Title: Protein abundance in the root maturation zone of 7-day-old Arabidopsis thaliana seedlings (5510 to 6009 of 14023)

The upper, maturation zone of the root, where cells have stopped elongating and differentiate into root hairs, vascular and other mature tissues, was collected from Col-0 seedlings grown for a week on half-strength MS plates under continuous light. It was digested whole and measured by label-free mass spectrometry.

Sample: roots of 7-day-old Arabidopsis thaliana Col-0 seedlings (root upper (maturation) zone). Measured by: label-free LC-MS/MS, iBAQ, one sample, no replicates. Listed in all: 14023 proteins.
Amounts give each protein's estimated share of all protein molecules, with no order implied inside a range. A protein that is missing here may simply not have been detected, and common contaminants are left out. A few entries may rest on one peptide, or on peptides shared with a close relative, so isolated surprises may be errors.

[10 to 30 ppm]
Gene,Protein
ABCB15,ABC transporter B family member 15
ABCB20,ABC transporter B family member 20
AHK4,Histidine kinase 4
AHL29,AT-hook motif nuclear-localized protein 29
AIG2LC,AIG2-like protein C
AKT1,Potassium channel AKT1
AMP1,Probable glutamate carboxypeptidase AMP1
ANN3,Annexin D3
ARD2,Acireductone dioxygenase 2
ARI5,Probable E3 ubiquitin-protein ligase ARI5
At1g04985,(thale cress) hypothetical protein
At1g06070,BZIP domain-containing protein
At1g08580,(thale cress) hypothetical protein
At1g10490,RNA cytidine acetyltransferase 1
At1g11090,(thale cress) hypothetical protein
At1g13190,F3F19.21 protein
At1g14340,(thale cress) hypothetical protein
At1g24430,F21J9.9
At1g25375,Metallo-hydrolase/oxidoreductase superfamily protein
At1g29530,At1g29530
At1g30300,(thale cress) hypothetical protein
At1g35190,Fe2OG dioxygenase domain-containing protein
At1g48950,Uncharacterized protein
At1g48970,Translation initiation factor eIF2B subunit delta
At1g51540,At1g51540
At1g52320,Kinesin-like protein
At1g58110,Basic-leucine zipper (BZIP) transcription factor family protein
At1g65560,Zinc-binding dehydrogenase family protein
At1g66080,Uncharacterized protein
At1g71900,Probable magnesium transporter NIPA4
At1g73200,SMP-LTD domain-containing protein
At1g74280,Alpha/beta-Hydrolases superfamily protein
At1g78800,"Alpha-1,3/1,6-mannosyltransferase ALG2"
At2g18990,Thioredoxin domain-containing protein 9 homolog
At2g23820,5'-deoxynucleotidase
At2g25240,Serpin-Z10
At2g27900,AT2G27900 protein
At2g31350,"Hydroxyacylglutathione hydrolase 2, mitochondrial"
At2g37460,WAT1-related protein At2g37460
At2g48020,Sugar transporter ERD6-like 7
At3g04470,Uncharacterized protein At3g04470
At3g04490,Exportin-4
At3g05050,(thale cress) hypothetical protein
At3g05150,Sugar transporter ERD6-like 8
At3g07195,RPM1-interacting protein 4 (RIN4) family protein
At3g09100,mRNA guanylyltransferase
At3g12030,Calcium load-activated calcium channel
AT3G15690,
At3g25700,Eukaryotic aspartyl protease family protein
At3g44380,Water stress and hypersensitive response domain-containing protein
At3g45400,Exostosin GT47 domain-containing protein
At3g45620,Transducin/WD40 repeat-like superfamily protein
At3g45740,Hydrolase family protein / HAD-superfamily protein
At3g50840,BTB/POZ domain-containing protein At3g50840
At3g60360,Probable U3 small nucleolar RNA-associated protein 11
At3g61180,RING-type E3 ubiquitin transferase
At3g62240,Putative zinc-finger protein
At4g02820,"Pentatricopeptide repeat-containing protein At4g02820, mitochondrial"
At4g03180,At4g03180
At4g09040,Uncharacterized protein AT4g09040
At4g16765,2-oxoglutarate (2OG) and Fe(II)-dependent oxygenase superfamily protein
At4g22320,Golgin family A protein
At4g25310,2-oxoglutarate (2OG) and Fe(II)-dependent oxygenase superfamily protein
At4g32960,BRISC and BRCA1-A complex member 1
At4g35150,O-methyltransferase family protein
At4g36610,(thale cress) hypothetical protein
At5g10020,Probable inactive receptor kinase At5g10020
AT5G11850,
At5g11970,"ABC family ABC transporter, putative (DUF3511)"
AT5G17270,
At5g18250,Transmembrane protein
At5g18550,Zinc finger CCCH domain-containing protein 58
At5g18630,Alpha/beta-Hydrolases superfamily protein
At5g25270,Ubiquitin-like superfamily protein
At5g41330,BTB/POZ domain-containing protein At5g41330
At5g42470,BRISC and BRCA1-A complex member 2
At5g45170,Haloacid dehalogenase-like hydrolase (HAD) superfamily protein
At5g47310,(thale cress) hypothetical protein
At5g48840,Pantoate--beta-alanine ligase
At5g49220,(thale cress) hypothetical protein
At5g51140,RNA pseudouridine synthase 7
At5g51180,DUF676 domain-containing protein
At5g52190,At5g52190
At5g53650,Transmembrane protein
At5g53860,Uncharacterized protein At5g53860
At5g61910,DCD (Development and Cell Death) domain protein
At5g65490,Protein ecdysoneless homolog
ATRPC14,
ATS1,"Glycerol-3-phosphate acyltransferase, chloroplastic"
BAM9,Inactive beta-amylase 9
BHLH129,Transcription factor bHLH129
BIG1,Brefeldin A-inhibited guanine nucleotide-exchange protein 1
CALS12,Callose synthase 12
CCR4-4,Carbon catabolite repressor protein 4 homolog 4
CDC73,Protein CDC73 homolog
CMT3,DNA (cytosine-5)-methyltransferase CMT3
CNX3,"Cyclic pyranopterin monophosphate synthase, mitochondrial"
COX17-2,Cytochrome c oxidase copper chaperone 2
CP31B,"RNA-binding protein CP31B, chloroplastic"
CPK32,Calcium-dependent protein kinase 32
CPSF30,30-kDa cleavage and polyadenylation specificity factor 30
CUT1,3-ketoacyl-CoA synthase 6
CXE1,Probable carboxylesterase 1
CYP71B34,Cytochrome P450 71B34
CYP72A7,
CYP79F2,Hexahomomethionine N-hydroxylase
CYSTM12,Protein CYSTEINE-RICH TRANSMEMBRANE MODULE 12
DER2.1,Derlin-2.1
ENDO1,Endonuclease 1
ENGASE2,Cytosolic endo-beta-N-acetylglucosaminidase 2
EOL1,Protein ENHANCER OF LHP1 1
ESD4,Ubiquitin-like-specific protease ESD4
EXPA6,Expansin-A6
FAR4,Probable fatty acyl-CoA reductase 4
FPA,Flowering time control protein FPA
FPG1,Formamidopyrimidine-DNA glycosylase
FPP4,Filament-like plant protein 4
GALT6,Hydroxyproline O-galactosyltransferase GALT6
GLCNAC1PUT2,UDP-N-acetylglucosamine diphosphorylase 2
GPT,
GRIK2,Serine/threonine-protein kinase GRIK2
HYH,Transcription factor HY5-like
IAMT1,Indole-3-acetate O-methyltransferase 1
IPS2,Inositol-3-phosphate synthase isozyme 2
IRX10L,"Probable beta-1,4-xylosyltransferase IRX10L"
KAKU4,Protein KAKU4
KOC1,Protein KINASE OF THE OUTER CHLOROPLAST MEMBRANE 1
LAC16,Laccase-16
LAP3,"Leucine aminopeptidase 3, chloroplastic"
LTPG30,Non-specific lipid transfer protein GPI-anchored 30
LUG,Transcriptional corepressor LEUNIG
MED10B,Mediator of RNA polymerase II transcription subunit 10b
MRF2,MA3 DOMAIN-CONTAINING TRANSLATION REGULATORY FACTOR 2
MRG1,Protein MRG1
MSRB6,Peptide methionine sulfoxide reductase B6
MTB,N6-adenosine-methyltransferase non-catalytic subunit MTB
NADK1,NAD(H) kinase 1
NAPRT2,Nicotinate phosphoribosyltransferase 2
NCA1,Protein NCA1
NPF5.16,Protein NRT1/ PTR FAMILY 5.16
OPT3,Oligopeptide transporter 3
PAPS1,Nuclear poly(A) polymerase 1
PHIP1,Phragmoplastin interacting protein 1
PHT2-1,"Inorganic phosphate transporter 2-1, chloroplastic"
PI4KA1,Phosphatidylinositol 4-kinase alpha 1
PNC1,Peroxisomal adenine nucleotide carrier 1
PPRD2,Polyprenal reductase 2
PRR1,Pinoresinol reductase 1
PRXIID,Peroxiredoxin-2D
PUB13,U-box domain-containing protein 13
RABA5A,Ras-related protein RABA5a
RABG3B,Ras-related protein RABG3b
RBR1,Retinoblastoma-related protein 1
RGLG3,E3 ubiquitin-protein ligase RGLG3
RH30,DEAD-box ATP-dependent RNA helicase 30
RLK7,Receptor-like protein kinase 7
RLP4,Receptor-like protein 4
RPL24,Large ribosomal subunit protein uL24c
RSA1,Protein SHORT ROOT IN SALT MEDIUM 1
RTM1,Protein RESTRICTED TEV MOVEMENT 1
SCPL1,Serine carboxypeptidase-like 1
SCPL42,Serine carboxypeptidase-like 42
SDH4,"Succinate dehydrogenase subunit 4, mitochondrial"
SKIP16,F-box protein SKIP16
SKM1,Leucine-rich repeat receptor-like serine/threonine-protein kinase SKM1
SPPL1,Signal peptide peptidase-like 1
SQE1,Squalene epoxidase 1
STY13,Serine/threonine-protein kinase STY13
SVR3,"Putative elongation factor TypA-like SVR3, chloroplastic"
SYP43,Syntaxin-43
TMN6,Transmembrane 9 superfamily member 6
TOC120,"Translocase of chloroplast 120, chloroplastic"
UBC32,Ubiquitin-conjugating enzyme E2 32
UBP2,Ubiquitin carboxyl-terminal hydrolase 2
UGT73B5,UDP-glycosyltransferase 73B5
UPM1,"S-adenosyl-L-methionine-dependent uroporphyrinogen III methyltransferase, chloroplastic"
VIII-1,Myosin-1
VIP4,Protein LEO1 homolog
VIP5,Protein RTF1 homolog
VSR3,Vacuolar-sorting receptor 3
WNK4,Probable serine/threonine-protein kinase WNK4
XRCC4,DNA repair protein XRCC4
YSL6,Probable metal-nicotianamine transporter YSL6

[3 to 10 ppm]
Gene name,Description
4CL3,4-coumarate--CoA ligase 3
AGD3,ADP-ribosylation factor GTPase-activating protein AGD3
AHL25,AT-hook motif nuclear-localized protein 25
AIP2,E3 ubiquitin-protein ligase AIP2
AIPP3,ASI1-immunoprecipitated protein 3
ALA2,Phospholipid-transporting ATPase 2
ALA3,Phospholipid-transporting ATPase 3
ALAAT2,"Alanine aminotransferase 2, mitochondrial"
ALKBH1A,DNA N(6)-methyladenine demethylase ALKBH1A
AOX1A,"Ubiquinol oxidase 1a, mitochondrial"
APRF1,Protein ANTHESIS POMOTING FACTOR 1
APSR1,Protein ALTERED PHOSPHATE STARVATION RESPONSE 1
APT2,Adenine phosphoribosyltransferase 2
APUM23,Pumilio homolog 23
ARAC4,Rac-like GTP-binding protein ARAC4
ARAC6,Rac-like GTP-binding protein ARAC6
ARP9,Actin-related protein 9
ARPC1A,Actin-related protein 2/3 complex subunit 1A
ARR4,Two-component response regulator ARR4
ASF1B,Histone chaperone ASF1B
At1g05320,Uncharacterized protein At1g05320
At1g06690,"Uncharacterized oxidoreductase At1g06690, chloroplastic"
At1g07020,Uncharacterized protein At1g07020
AT1G07030,
At1g07310,Calcium-dependent lipid-binding (CaLB domain) family protein
At1g09800,tRNA pseudouridine synthase
At1g12850,At1g12850/F13K23_8
AT1G14130,
At1g14300,Protein HGH1 homolog
At1g14820,AT1G14820 protein
At1g17130,Splicing factor YJU2
At1g20410,tRNA pseudouridine(55) synthase
At1g21480,Exostosin family protein
At1g23170,Uncharacterized protein
At1g24610,(thale cress) hypothetical protein
At1g27100,(thale cress) hypothetical protein
At1g27435,Uncharacterized protein
AT1G27540,
At1g29850,Uncharacterized protein
At1g30890,Integral membrane HRF1 family protein
At1g31160,HINT 2
At1g43910,AAA-ATPase At1g43910
At1g45015,MD-2-related lipid recognition domain-containing protein
At1g47278,IMS import disulfide relay-system CHCH-CHCH-like Cx9C domain-containing protein
At1g47640,BOS complex subunit TMEM147
At1g48090,Calcium-dependent lipid-binding family protein
AT1G50120,
At1g50140,P-loop containing nucleoside triphosphate hydrolases superfamily protein
At1g50575,(thale cress) hypothetical protein
At1g51990,O-methyltransferase family protein
At1g54730,Sugar transporter ERD6-like 5
At1g56630,Fungal lipase-type domain-containing protein
At1g59520,(thale cress) hypothetical protein
At1g61690,At1g61690
At1g63830,PLAC8 family protein
At1g64235,Bifunctional inhibitor/lipid-transfer protein/seed storage 2S albumin superfamily protein
At1g65150,T23K8.6
At1g75420,UDP-Glycosyltransferase superfamily protein
AT1G77420,
At1g78140,"Uncharacterized methyltransferase At1g78140, chloroplastic"
At1g78860,EP1-like glycoprotein 4
At2g01070,Lung seven transmembrane receptor family protein
At2g03480,Probable methyltransferase PMT5
At2g04690,Pyridoxamine 5'-phosphate oxidase family protein
At2g05260,(thale cress) hypothetical protein
At2g16630,Uncharacterized protein At2g16630
At2g19880,ceramide glucosyltransferase
At2g20010,Gls protein (DUF810)
At2g26110,Uncharacterized protein At2g26110
At2g27260,(thale cress) hypothetical protein
At2g28480,(thale cress) hypothetical protein
At2g34357,ARM repeat superfamily protein
At2g35585,Cystic fibrosis transmembrane conductance regulator
At2g35920,DExH-box ATP-dependent RNA helicase DExH1
At2g36420,(thale cress) hypothetical protein
At2g37540,NAD(P)-binding Rossmann-fold superfamily protein
At2g39270,"Probable adenylate kinase 6, chloroplastic"
At2g39580,Zinc finger C3H1 domain protein
At2g40280,Probable methyltransferase PMT23
At2g41810,(thale cress) hypothetical protein
At2g41900,Zinc finger CCCH domain-containing protein 30
At2g46150,Late embryogenesis abundant protein LEA-2 subgroup domain-containing protein
At2g46560,Uncharacterized protein At2g46560
At2g47060,Probable receptor-like protein kinase At2g47060
At3g03040,F-box protein At3g03040
At3g03340,Uncharacterized protein At3g03340
At3g03940,Putative casein kinase
At3g04710,(thale cress) hypothetical protein
At3g19900,AT3G19900 protein
At3g19990,Uncharacterized protein At3g19990
At3g24040,Glycosyltransferase
At3g25120,At2g45250
At3g25400,dCTP pyrophosphatase 1
At3g25940,DNA-directed RNA polymerase subunit
At3g26990,At3g26990
At3g28670,At3g28670
At3g42950,Polygalacturonase
At3g46270,Malectin-like domain-containing protein
At3g49725,"GTP-binding protein At3g49725, chloroplastic"
At3g51620,Uncharacterized protein At3g51620
AT3G56750,
At3g57790,Pectin lyase-like superfamily protein
AT3G59870,
At3g61480,"Quinoprotein amine dehydrogenase, beta chain-like RIC1-like guanyl-nucleotide exchange factor"
At4g04614,At4g04614
At4g10300,(S)-ureidoglycine aminohydrolase cupin domain-containing protein
At4g11270,Uncharacterized protein At4g11270
At4g13270,Uncharacterized protein AT4g13270
At4g14145,At4g14145
At4g15930,Dynein light chain
AT4G16100,
At4g16510,YbaK/aminoacyl-tRNA synthetase-associated domain-containing protein
AT4G17010,
At4g17610,tRNA (guanosine(18)-2'-O)-methyltransferase TARBP1
At4g20320,CTP synthase (glutamine hydrolyzing)
At4g23760,CHCH domain-containing protein
At4g23860,PHD finger protein-like protein
AT4G25150,
At4g26310,Elongation factor P (EF-P) family protein
At4g26480,KH domain-containing protein At4g26480
At4g27450,(thale cress) hypothetical protein
At4g27740,Protein yippee-like At4g27740
At4g27750,ISI1
At4g30060,(thale cress) hypothetical protein
At4g32030,Uncharacterized protein
At4g38410,At4g38410
At4g38550,Phospholipase-like protein (PEARLI 4) family protein
AT5G03880,
At5g04910,DNA repair REX1-B protein
At5g08270,C5orf35
AT5G08540,
At5g09380,(thale cress) hypothetical protein
At5g09480,Uncharacterized protein
At5g11760,(thale cress) hypothetical protein
At5g11960,Probable magnesium transporter NIPA9
At5g12190,Splicing factor 3B subunit 6-like protein
AT5G17900,
At5g19950,Tudor domain protein (DUF1767)
At5g20130,(thale cress) hypothetical protein
At5g22120,Uncharacterized protein At5g22120
At5g25080,Nuclear nucleic acid-binding protein C1D
At5g26760,Putative RNA polymerase II subunit B1 CTD phosphatase RPAP2 homolog
At5g27395,Large ribosomal subunit protein mL45
AT5G41020,
At5g42660,TOD1/MUCI70 glycosyltransferase-like domain-containing protein
At5g44390,Berberine bridge enzyme-like 25
At5g45020,AT5g45020/K21C13_21
AT5G45470,
AT5G46020,
At5g48370,HotDog ACOT-type domain-containing protein
At5g48800,BTB/POZ domain-containing protein At5g48800
At5g49215,Pectin lyase-like superfamily protein
At5g49950,Alpha/beta-Hydrolases superfamily protein
At5g50840,Alpha-taxilin-like protein
At5g52180,Dbj|BAA83359.1
At5g54830,"Cytochrome b561, DM13 and DOMON domain-containing protein At5g54830"
At5g54855,AT1g27100/T7N9_16
At5g55125,Ribosomal protein L31
At5g58950,At5g58950
At5g61220,(thale cress) hypothetical protein
At5g61530,Uncharacterized Rho GTPase-activating protein At5g61530
At5g63260,Zinc finger CCCH domain-containing protein 67
At5g66670,UPF0496 protein At5g66670
ATG4A,Cysteine protease ATG4a
ATG6,Beclin-1-like protein
B''ALPHA,Serine/threonine protein phosphatase 2A regulatory subunit B''alpha
BGLU20,Beta-glucosidase 20
BGLU31,Beta-glucosidase 31
BHLH81,Transcription factor bHLH81
BRM,ATP-dependent helicase BRM
CAF1-7,Probable CCR4-associated factor 1 homolog 7
CBSX1,"CBS domain-containing protein CBSX1, chloroplastic"
CCC1,Cation-chloride cotransporter 1
CDC48C,Cell division control protein 48 homolog C
CHIB1,Acidic endochitinase
CID8,Polyadenylate-binding protein-interacting protein 8
CIP111,Calmodulin-interacting protein 111
CIPK8,CBL-interacting serine/threonine-protein kinase 8
CKL12,Casein kinase 1-like protein 12
CKS1,Cyclin-dependent kinases regulatory subunit 1
COIL,Coilin
CPI1,Cycloeucalenol cycloisomerase
CPK29,Calcium-dependent protein kinase 29
CRK25,Cysteine-rich receptor-like protein kinase 25
CSTF50,Cleavage stimulation factor subunit 50
CUTA,"Protein CutA, chloroplastic"
CYP71B15,Bifunctional dihydrocamalexate synthase/camalexin synthase
DI19-1,Protein DEHYDRATION-INDUCED 19
DME,Transcriptional activator DEMETER
DMP6,Protein DMP6
DTX19,Protein DETOXIFICATION 19
EMB2756,
ETG1,Mini-chromosome maintenance complex-binding protein
EXPA7,Expansin-A7
FAO4B,Long-chain-alcohol oxidase FAO4B
FIPS5,FIP1[V]-like protein
FTSH12,"ATP-dependent zinc metalloprotease FTSH 12, chloroplastic"
FTSH9,"ATP-dependent zinc metalloprotease FTSH 9, chloroplastic"
GAUT8,Galacturonosyltransferase 8
GCP2,Gamma-tubulin complex component 2
GDPD2,Glycerophosphodiester phosphodiesterase GDPD2
GGT1,Glutathione hydrolase 1
GIF1,GRF1-interacting factor 1
GIR1,Protein GL2-INTERACTING REPRESSOR 1
GNAT9,GCN5-related N-acetyltransferase 9
GPA1,Guanine nucleotide-binding protein alpha-1 subunit
HEME1,"Uroporphyrinogen decarboxylase 1, chloroplastic"
HISN5A,"Imidazoleglycerol-phosphate dehydratase 1, chloroplastic"
HSFA1D,Heat stress transcription factor A-1d
INVD,Probable alkaline/neutral invertase D
IQM4,IQ domain-containing protein IQM4
ISA3,"Isoamylase 3, chloroplastic"
KAPP,Protein phosphatase 2C 70
KCS11,3-ketoacyl-CoA synthase 11
KIN14F,Kinesin-like protein KIN-14F
KIN14J,Kinesin-like protein KIN-14J
KUA1,Transcription factor KUA1
LAC17,Laccase-17
LAC6,Laccase-6
LAF3,Protein LONG AFTER FAR-RED 3
LLG1,GPI-anchored protein LLG1
LPXC5,
LSG1-1,GTPase LSG1-1
LSH6,Protein LIGHT-DEPENDENT SHORT HYPOCOTYLS 6
MAP1B,"Methionine aminopeptidase 1B, chloroplastic"
MDN1,Midasin
MED25,Mediator of RNA polymerase II transcription subunit 25
MFL1,"Protein MITOFERRINLIKE 1, chloroplastic"
MitHPPK/DHPS,"Folate synthesis bifunctional protein, mitochondrial"
MOS1,Protein MODIFIER OF SNC1 1
MOS14,Transportin MOS14
NAA25,N-terminal acetyltransferase B complex auxiliary subunit NAA25
NAR1,Protein NAR1
NEN2,Protein NEN2
NERD,Zinc finger CCCH domain-containing protein 19
NIFU5,"NifU-like protein 5, mitochondrial"
NOC4,Protein NUCLEOLAR COMPLEX ASSOCIATED 4
NOF1,Protein NUCLEOLAR FACTOR 1
NTMC2T6.1,C2 domain-containing protein At1g53590
NUDT14,"Nudix hydrolase 14, chloroplastic"
NUP107,Nuclear pore complex protein NUP107
NUP35,Nuclear pore complex protein NUP35
OBE3,Protein OBERON 3
OFUT1,O-fucosyltransferase 1
OFUT35,O-fucosyltransferase 35
OSB4,"Protein OSB4, chloroplastic"
PAO4,Probable polyamine oxidase 4
PAP18,Purple acid phosphatase 18
PAP21,Purple acid phosphatase 21
PBL5,Probable serine/threonine-protein kinase PBL5
PCN,WD repeat-containing protein PCN
PCO4,Plant cysteine oxidase 4
PDE338,"Protein PIGMENT DEFECTIVE 338, chloroplastic"
PDP1,PWWP domain-containing protein 1
PDP2,PWWP domain-containing protein 2
PEL1,Protein PELOTA 1
PGM,Phosphoglycerate mutase-like protein
PILS7,Protein PIN-LIKES 7
PIR,Protein PIR
PME21,Probable pectinesterase/pectinesterase inhibitor 21
POLD1,DNA polymerase delta catalytic subunit
PRMT6,Probable protein arginine N-methyltransferase 6
PRS2,"Ribose-phosphate pyrophosphokinase 2, chloroplastic"
PRT1,E3 ubiquitin-protein ligase PRT1
PSD1,"Phosphatidylserine decarboxylase proenzyme 1, mitochondrial"
PTB,Polypyrimidine tract-binding protein homolog 1
RABH1E,Ras-related protein RABH1e
RBL,Protein RBL
RDM4,RNA-directed DNA methylation 4
REM19,B3 domain-containing protein REM19
RH18,DEAD-box ATP-dependent RNA helicase 18
RH25,DEAD-box ATP-dependent RNA helicase 25
RLP44,Receptor-like protein 44
ROS3,Protein REPRESSOR OF SILENCING 3
RPA1A,Replication protein A 70 kDa DNA-binding subunit A
RPA3B,Replication protein A 14 kDa subunit B
RPL12A,Large ribosomal subunit protein uL11z
RPL29,Large ribosomal subunit protein uL29c
rps8,Small ribosomal subunit protein uS8c
RPT4B,26S proteasome regulatory subunit S10B homolog B
S40-7,Protein S40-7
SBH1,Sphinganine C4-monooxygenase 1
SBT2.3,Subtilisin-like protease SBT2.3
SGS3,Protein SUPPRESSOR OF GENE SILENCING 3
SP1L2,Protein SPIRAL1-like 2
SPY,Probable UDP-N-acetylglucosamine--peptide N-acetylglucosaminyltransferase SPINDLY
SRF8,Protein STRUBBELIG-RECEPTOR FAMILY 8
SRK2I,Serine/threonine-protein kinase SRK2I
STIPL1,Septin and tuftelin-interacting protein 1 homolog 1
SUB,Protein STRUBBELIG
SUGTL4,Sugar transporter ERD6-like 1
SUVH3,"Histone-lysine N-methyltransferase, H3 lysine-9 specific SUVH3"
TAF4B,Transcription initiation factor TFIID subunit 4b
TAF5,Transcription initiation factor TFIID subunit 5
TIM17-3,Mitochondrial import inner membrane translocase subunit TIM17-3
TIM22-3,Mitochondrial import inner membrane translocase subunit TIM22-3
TIO,Serine/threonine-protein kinase TIO
TMN10,Transmembrane 9 superfamily member 10
TOM2AH2,Tetraspanin-18
TOPP8,Serine/threonine-protein phosphatase PP1 isozyme 8
TPS22,Terpenoid synthase 22
TSC10A,3-dehydrosphinganine reductase TSC10A
TYRAAT1,"Arogenate dehydrogenase 1, chloroplastic"
UBA1A,UBP1-associated proteins 1A
UBA1B,UBP1-associated proteins 1B
UBP5,Ubiquitin carboxyl-terminal hydrolase 5
VPS45,Vacuolar protein sorting-associated protein 45 homolog
VPS52,Vacuolar protein sorting-associated protein 52 A
VRN1,B3 domain-containing transcription factor VRN1
VTE1,"Tocopherol cyclase, chloroplastic"
WDL4,Protein WVD2-like 4
WIP3,WPP domain-interacting protein 3
XI-H,Myosin-14
XRN2,5'-3' exoribonuclease 2
XTH8,Probable xyloglucan endotransglucosylase/hydrolase protein 8
XYN2,"Endo-1,4-beta-xylanase 2"
ZDP,Polynucleotide 3'-phosphatase ZDP